Title: Nicotianoside VIb

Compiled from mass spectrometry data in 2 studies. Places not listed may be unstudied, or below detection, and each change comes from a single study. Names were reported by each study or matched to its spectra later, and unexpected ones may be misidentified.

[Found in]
leaf (Nicotiana attenuata) | 1 study
shoot (Nicotiana tabacum) | 1 study

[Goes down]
GGPPS silencing vs wild type [leaves of 42-day-old elongated Nicotiana attenuata plants]: 3.6-fold (n=5)
UGT91T1 silencing vs wild type [leaves of 42-day-old elongated Nicotiana attenuata plants]: 8.5-fold (n=5)